## Metabolites detected in human H1792 KRAS G12C lung cancer cells by negative-mode HILIC LC-MS

H1792 is a human non-small cell lung cancer line that carries the KRAS G12C mutation. The cells were transfected with a non-targeting or a GSTZ1-directed siRNA and then exposed to the covalent KRAS G12C inhibitor sotorasib or left without it. GSTZ1 is a glutathione-dependent maleylacetoacetate isomerase in tyrosine and phenylalanine breakdown. The list combines the names identified across all of these conditions from polar cell extracts analysed in negative ion mode, and carries no amounts.

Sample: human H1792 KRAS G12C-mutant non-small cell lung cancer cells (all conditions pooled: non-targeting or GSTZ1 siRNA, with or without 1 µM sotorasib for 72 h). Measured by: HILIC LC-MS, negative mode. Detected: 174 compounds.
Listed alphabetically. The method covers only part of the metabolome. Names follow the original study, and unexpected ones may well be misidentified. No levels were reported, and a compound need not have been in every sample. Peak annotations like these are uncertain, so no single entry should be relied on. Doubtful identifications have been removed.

* 2-Hydroxy-4-(methylthio)butanoic acid
* 2-Hydroxybutyric acid
* 2-Methylglutaric acid
* 2-Oxo-4-methylthiobutanoic acid
* 2-Oxoadipic acid
* 2-Oxobutanoic acid
* 2-Oxoglutaric acid
* 3-Methoxytyrosine
* 3-Methyl-2-oxobutanoic acid
* 5'-Deoxyadenosine
* 5-Methylcytosine
* 6-Oxopiperidine-2-carboxylic acid
* 8-Hydroxyoctanoic acid
* Adenine
* Adenosine
* Adipic acid
* ADMA
* ADP-glucose
* ADP-ribose
* AICAR
* Ala-Ala-Ala
* AMP
* Arabitol
* Arachidic acid
* Arachidonic acid
* Arginine
* Argininosuccinic acid
* Asparagine
* Aspartic acid
* beta-Alanine
* Butyryl-CoA
* Capric acid
* CAR 12:0
* CAR 16:0
* CAR 2:0
* CAR 3:0
* CAR 4:0
* CAR 5:0
* CDP
* CDP-choline
* CDP-ethanolamine
* Citric acid
* Citrulline
* CoA 24:0
* Cortisone
* Creatine
* Cys-Gly
* Cystathionine
* Cystine
* Cytidine
* dAMP
* dATP
* Deoxyadenosine
* Deoxycytidine
* Deoxyguanosine
* Deoxyuridine
* dGMP
* Dihomo-gamma-linolenic acid
* Dihydroorotic acid
* Dihydroxyacetone phosphate
* Docosahexaenoic acid
* Docosapentaenoic acid
* dTMP
* dUMP
* EPA
* FA 20:1
* FA 24:1
* FAD
* Folic acid
* Fructose 1,6-bisphosphate
* Fructose 6-phosphate
* Fumaric acid
* GDP
* GDP-mannose
* Glucosamine 6-phosphate
* Glucose
* Glucose 1-phosphate
* Glucose 6-phosphate
* Glutamic acid
* Glutamine
* Glutathione
* Glutathione disulfide
* Glyceraldehyde 3-phosphate
* Glyceric acid
* Glycerol
* Glycerol 3-phosphate
* Glycine
* GMP
* GTP
* Guanine
* Guanosine
* Histidine
* Hypotaurine
* Hypoxanthine
* Imidazole-4-acetic acid
* IMP
* Inosine
* Isoleucine
* Kynurenine
* Lactic acid
* Lauric acid
* Leucine
* Linoleic acid
* Lysine
* Malic acid
* Mannose 6-phosphate
* Methionine
* myo-Inositol
* Myristic acid
* N-Acetylalanine
* N-Acetylaspartic acid
* N-Acetylglucosamine 6-phosphate
* N-Acetylneuraminic acid
* N6,N6,N6-Trimethyllysine
* NAD+
* NADP+
* NADPH
* Nicotinamide
* NMN
* Oleic acid
* Oleoyl-CoA
* Ophthalmic acid
* Ornithine
* Orotic acid
* Palmitic acid
* Palmitoleic acid
* Palmitoyl-CoA
* Pantothenic acid
* Phenylalanine
* Phosphocholine
* Phosphocreatine
* Phosphoenolpyruvic acid
* Phosphoethanolamine
* Phosphoserine
* Proline
* PRPP
* Pseudouridine
* Pyridoxal
* Pyridoxal 5'-phosphate
* Pyridoxine
* Pyroglutamic acid
* Pyruvic acid
* Riboflavin
* Ribose 5-phosphate
* S-Adenosylhomocysteine
* SAICAR
* Sedoheptulose
* Serine
* Sphinganine
* Stearic acid
* Stearoyl-CoA
* Succinic acid
* Succinyl-CoA
* Taurine
* Thiamine monophosphate
* Thiamine pyrophosphate
* Threonine
* Thymidine
* Tryptophan
* Tyrosine
* UDP
* UDP-glucose
* UDP-glucuronic acid
* UDP-N-acetylglucosamine
* UMP
* Uracil
* Urea
* Uridine
* UTP
* Valine
* Xanthine
* Xanthosine
* Xanthosine 5'-monophosphate
* Xylulose 5-phosphate

The identified compounds cover glycolysis and the pentose phosphate pathway, the TCA cycle, nucleotides and their sugar conjugates, the glutathione system (reduced and oxidized glutathione, Cys-Gly, ophthalmic acid), acylcarnitines and acyl-CoAs. Free fatty acids include the omega-3 species EPA and docosahexaenoic acid. Folic acid and pyridoxine are also ingredients of the RPMI culture medium.